Title: Peonidin 3-glucoside

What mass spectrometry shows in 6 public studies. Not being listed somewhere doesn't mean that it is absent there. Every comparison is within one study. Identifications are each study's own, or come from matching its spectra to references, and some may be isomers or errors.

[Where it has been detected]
* wine (Vitis vinifera)  3 studies
* grape juice (Vitis labrusca)  1 study
* cane (Vitis vinifera)  1 study
* berry (Vitis vinifera)  1 study

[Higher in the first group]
* Raboso Piave vs Corvina wines, both from Veneto, in single-cultivar red wines from Vitis vinifera grapes (2016 vintage, before malolactic fermentation): 4.6× (n=6)